# Metabolites detected in anammox biofilm from laboratory bioreactors by negative-mode LC-MS

Biomass was taken from six parallel laboratory anammox biofilm reactors that had been run with bisphenol A in the feed at concentrations from 0 to 20 mg/L, then washed and extracted in cold methanol. Anammox bacteria oxidize ammonium with nitrite to nitrogen gas without oxygen, and in such reactors they live in mixed consortia alongside denitrifiers and other heterotrophs. Bisphenol A is a plastics-derived xenobiotic common in sewage that can inhibit this process.

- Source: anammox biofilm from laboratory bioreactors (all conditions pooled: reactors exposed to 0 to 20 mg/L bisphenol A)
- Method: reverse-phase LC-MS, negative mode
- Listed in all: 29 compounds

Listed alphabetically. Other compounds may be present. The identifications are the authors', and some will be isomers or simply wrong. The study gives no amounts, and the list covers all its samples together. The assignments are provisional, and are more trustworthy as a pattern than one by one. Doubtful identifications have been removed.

- 2-Deoxyribose 5-phosphate
- 2-Isopropylmalic acid
- 3-Hydroxydecanoic acid
- 3-Hydroxymyristic acid
- 4-Hydroxyphenyllactic acid
- 4-Hydroxyphenylpyruvic acid
- Asp-Phe
- Biotin
- Citrulline
- Cytidine
- FA 17:1
- FMN
- GDP
- Glyceric acid
- Lauric acid
- LPE 16:1
- LPG 16:0
- LPG 16:1
- LPG 18:1
- Palmitic acid
- Pantetheine
- Pantothenic acid
- Phe-Pro
- Phenyllactic acid
- Pro-Leu
- Serine
- Stearic acid
- Tryptophan
- Tyr-Ala

Several names point to bacterial cell envelopes: 3-hydroxymyristic and 3-hydroxydecanoic acids are hydroxy fatty acids typical of lipid A and bacterial lipids, and lysophosphatidylglycerols are derived from phosphatidylglycerol, a common bacterial membrane phospholipid. Cofactors and their precursors also appear, including FMN, biotin, pantothenic acid and pantetheine, the last two being building blocks of coenzyme A. The list pools all exposure conditions and comes from a mixed microbial community, so it cannot be assigned to anammox bacteria alone.